CL 16:1_16:1_18:2_18:2

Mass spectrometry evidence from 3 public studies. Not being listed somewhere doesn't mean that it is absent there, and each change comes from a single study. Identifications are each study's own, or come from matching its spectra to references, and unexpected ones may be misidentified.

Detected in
cultured cells (Candida albicans) [1 study]
cancer-associated adipocytes (Mus musculus) [1 study]

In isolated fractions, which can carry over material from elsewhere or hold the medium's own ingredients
flight muscle, mitochondria (Drosophila melanogaster) [1 study]